Title: PC P-40:5

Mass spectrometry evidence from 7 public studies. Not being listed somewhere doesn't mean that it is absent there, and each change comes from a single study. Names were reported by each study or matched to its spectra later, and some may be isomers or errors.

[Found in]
- skeletal muscle (Homo sapiens)  1 study
- heart left ventricle (Homo sapiens)  1 study
- blood plasma (Homo sapiens)  1 study
- monocyte-derived macrophages (Homo sapiens with Mycobacterium tuberculosis)  1 study
- gastrocnemius muscle (Mus musculus)  1 study
- heart (Mus musculus)  1 study
- liver (Mus musculus)  1 study